# Metabolite changes from NAT16 re-expression in NAT16-knockout human HAP1 cells

NAT16 (histidine acetyltransferase, HisAT) uses acetyl-CoA to acetylate the alpha-amino group of free histidine, producing N-acetylhistidine; this study established that activity, overturning an earlier report that the human enzyme was inactive towards histidine. HAP1 cells lacking NAT16 were given a V5-tagged NAT16 by PiggyBac transposition. A re-expressing clone was compared with a mock clone from the same knockout background that did not carry the construct. Metabolites were extracted from cell pellets and measured by reversed-phase LC-MS.

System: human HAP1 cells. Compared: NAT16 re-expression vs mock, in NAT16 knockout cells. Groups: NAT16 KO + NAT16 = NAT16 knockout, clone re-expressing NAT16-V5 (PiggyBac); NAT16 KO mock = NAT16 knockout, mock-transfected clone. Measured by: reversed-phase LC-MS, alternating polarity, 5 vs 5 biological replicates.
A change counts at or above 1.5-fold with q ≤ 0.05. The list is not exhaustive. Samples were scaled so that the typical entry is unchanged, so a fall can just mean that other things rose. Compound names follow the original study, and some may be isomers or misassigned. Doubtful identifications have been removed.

Of 68 compounds compared, 3 were higher and none lower in “NAT16 KO + NAT16” than in “NAT16 KO mock”.

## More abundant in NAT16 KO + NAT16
compound	factor	replicates agreeing
N-Acetylhistidine	6400×	5/5
N6-Acetyllysine	24×	5/5
2-Oxoglutaric acid	1.5×	5/5

N-Acetylhistidine rises enormously once NAT16 is restored, and acetyllysine increases as well. The assay does not reliably distinguish alpha- from epsilon-acetyllysine. The modest change in 2-oxoglutarate comes from comparing single clones and may reflect clonal variation.